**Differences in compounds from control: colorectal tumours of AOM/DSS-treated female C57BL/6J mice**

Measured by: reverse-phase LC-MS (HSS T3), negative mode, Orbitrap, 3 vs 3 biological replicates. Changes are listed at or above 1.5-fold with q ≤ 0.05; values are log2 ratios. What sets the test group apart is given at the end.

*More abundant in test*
  LPE 20:3 — +1.3, 3/3 agree
  LPE 20:4 — +1.2, 3/3 agree
  2-Hydroxy-3-methylbutyric acid — +1.1, 3/3 agree
  LPI 20:3 — +1.0, 3/3 agree
  LPE 16:1 — +1.0, 3/3 agree
  PA 38:4 — +1.0, 3/3 agree
  Thr-Phe — +1.0, 3/3 agree
  PE 18:1 — +0.8, 3/3 agree

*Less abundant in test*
  Murideoxycholic acid — -3.9, 3/3 agree
  PI 16:0_20:4 — -3.2, 3/3 agree
  Glutathione disulfide — -1.7, 3/3 agree
  PG 18:0_18:2 — -1.1, 3/3 agree
  CMP — -0.8, 3/3 agree
  Glucosamine 6-phosphate — -0.8, 3/3 agree
  PG 18:0_18:1 — -0.8, 3/3 agree
  PG 16:0_18:1 — -0.7, 3/3 agree
  UMP — -0.6, 3/3 agree
  gamma-Glu-Glu — -0.6, 3/3 agree
  Kynurenic acid — -0.6, 3/3 agree
  Citrulline — -0.6, 3/3 agree

The comparison: Peptostreptococcus stomatis vs no bacterial intervention. Female C57BL/6J mice with AOM/DSS-induced colorectal tumours received Peptostreptococcus stomatis or no bacterial intervention, and tumour metabolites were compared by untargeted negative-mode LC-MS. P. stomatis is an oral anaerobe that is enriched in the gut of people with colorectal cancer and is thought to promote tumour growth.

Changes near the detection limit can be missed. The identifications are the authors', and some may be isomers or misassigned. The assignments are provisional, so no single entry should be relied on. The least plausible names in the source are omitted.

Lysophospholipids carrying 20:3 and 20:4 chains (LPE 20:3, LPE 20:4, LPI 20:3) rise, while several phosphatidylglycerols fall. The large fall in murideoxycholic acid should be read cautiously, since bile acids in colon tumour tissue largely reflect variable luminal contents.